Lipids of mouse inguinal white adipose tissue (negative-ion LC-MS)

Inguinal white fat, a subcutaneous depot that readily acquires brown-like thermogenic features, was taken from wild-type male mice on a standard diet. Its lipids were extracted with methyl tert-butyl ether and profiled by reverse-phase LC-MS, with species identified from MS/MS fragments. This view covers lipids detected as negative ions: free fatty acids and anionic or ethanolamine phospholipids, sphingolipids and cardiolipins.

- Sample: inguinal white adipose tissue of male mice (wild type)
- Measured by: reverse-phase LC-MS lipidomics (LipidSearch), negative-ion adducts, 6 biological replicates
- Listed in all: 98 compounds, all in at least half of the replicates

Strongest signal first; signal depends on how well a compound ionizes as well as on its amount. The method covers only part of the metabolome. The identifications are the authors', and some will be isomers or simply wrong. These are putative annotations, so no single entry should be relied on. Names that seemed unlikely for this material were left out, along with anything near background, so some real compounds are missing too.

- FA 20:4
- PE 18:0_20:4
- PE 18:1_18:1
- PI 18:0_20:4
- PE 18:1_18:2
- PS 18:0_20:4
- PE O-16:1_20:4
- PE 16:1_18:1
- FA 22:6
- PE 18:1_20:4
- LPE 18:0
- PI 18:1_20:4
- PE O-16:1_22:4
- PE 16:0_20:4
- PE O-16:1_22:6
- PS 18:0_18:2
- HexCer 40:2;O2
- PS 18:0_22:6
- PE 18:2_18:2
- PE 18:0_18:1
- PI 18:1_18:2
- LPE 20:4
- FA 20:1
- PI 16:0_20:4
- PE O-16:1_18:1
- PE 18:0_22:6
- PS 18:0_18:1
- PE O-18:1_18:1
- PE 16:0_18:1
- FA 22:4
- FA 22:5
- PE O-18:1_18:2
- LPE 18:2
- PE 16:0_22:6
- PE O-16:1_18:2
- PI 16:0_18:1
- PE O-18:1_22:6
- PE 18:0_18:2
- PE 18:1_22:6
- PE 18:0_20:3
- HexCer 18:1;O2/24:0
- LPE 22:6
- PE 18:0_22:4
- Cer 18:1;O2/20:0
- LPE 16:0
- PE 18:2_20:4
- PE O-18:1_22:4
- PI 16:0_18:2
- PE 16:1_18:2
- PG 18:0_18:2
- CL 18:2_18:2_18:2_18:2
- HexCer 18:1;O2/24:1
- HexCer 18:1;O2/22:0
- LPI 18:0
- PE 18:0_22:5
- LPI 18:1
- PE 16:0_22:4
- LPE 18:1
- PE 16:0_18:3
- PE 16:1_20:4
- PG 18:2_18:2
- CL 18:1_18:2_18:2_18:2
- PG 18:1_18:2
- LPS 18:0
- PI 18:0_20:3
- PI 18:0_18:1
- PE 16:0_16:1
- PG 16:0_18:2
- PE 18:2_22:6
- PE 18:1_22:5
- PI 18:0_22:4
- PE O-18:1_22:5
- LPI 20:4
- PI 36:1
- PI 16:0_20:3
- CL 18:1_18:1_18:2_18:2
- PS 16:0_18:1
- PG 18:0_18:1
- PI 18:0_22:6
- PE O-36:4
- LPI 16:0
- PI 18:0_18:2
- PE 16:0_18:0
- PE 16:1_22:6
- LPI 18:2
- PI 16:0_22:6
- PE O-34:1
- PE O-16:1_16:0
- CL 16:1_18:2_18:2_18:2
- CL 16:1_18:1_18:2_18:2
- CL 18:1_18:1_18:1_18:2
- HexCer 34:1;O2
- Cer 42:1;O2
- PE O-40:4
- CL 16:0_18:1_18:2_18:2
- Cer 40:0;O2
- CL 70:4
- PI 18:0_22:5

Arachidonate (20:4) stands out, both as the leading free fatty acid and as a partner chain in many of the top phosphatidylethanolamine, phosphatidylinositol and phosphatidylserine species; ether-linked PE (plasmalogen-type) species with 16:1 or 18:1 alkenyl chains are also prominent. Cardiolipins rich in linoleate (18:2), the signature of the mitochondrial inner membrane, are detected. Triacylglycerols, the main stored lipid of adipocytes, ionize poorly as negative ions and are not represented here.